== 10-Hydroxydecanoic acid ==

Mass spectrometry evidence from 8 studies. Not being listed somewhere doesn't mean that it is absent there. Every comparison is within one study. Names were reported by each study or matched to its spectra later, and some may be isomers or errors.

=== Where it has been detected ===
- hindgut (Apis mellifera); 1 study
- abdomen (Apis mellifera); 1 study
- blood plasma (Equus caballus); 1 study
- honey (Eriobotrya japonica); 1 study
- feces (Felis catus); 1 study
- feces (Gallus gallus); 1 study
- liver (Mus musculus); 1 study
- supragingival dental plaque (microbial community with Homo sapiens); 1 study